7-Hydroxy-3-oxocholanoic acid

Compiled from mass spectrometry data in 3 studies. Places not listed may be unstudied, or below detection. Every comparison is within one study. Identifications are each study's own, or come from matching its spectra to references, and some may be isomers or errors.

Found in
  feces (Mus musculus): 2 studies
  feces (Rattus norvegicus): 1 study

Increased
  feces of mice; fecal microbiota transplantation vs none after antibiotics, both PRV-infected (2 dpi): 34× (n=4)

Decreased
  feces of mice; antibiotic treatment vs none, both PRV-infected (2 dpi): 350× (n=4)